**Chitotriose**

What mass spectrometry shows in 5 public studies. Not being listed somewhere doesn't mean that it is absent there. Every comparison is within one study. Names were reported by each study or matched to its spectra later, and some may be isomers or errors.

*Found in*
cultured cells (Thalassiosira pseudonana) [1 study]
coastal seawater (microbial community) [1 study]

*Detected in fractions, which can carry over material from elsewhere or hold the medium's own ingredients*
cultured cells, culture medium (Thalassiosira pseudonana) [1 study]
cultured cells, culture medium (Thalassiosira pseudonana with Ruegeria pomeroyi) [1 study]
cultured cells, culture medium (Thalassiosira pseudonana with Stenotrophomonas sp. SKA14) [1 study]
coral reef seawater, dissolved fraction (microbial community) [1 study]
hydrothermal vent fluid, dissolved organic matter (microbial community) [1 study]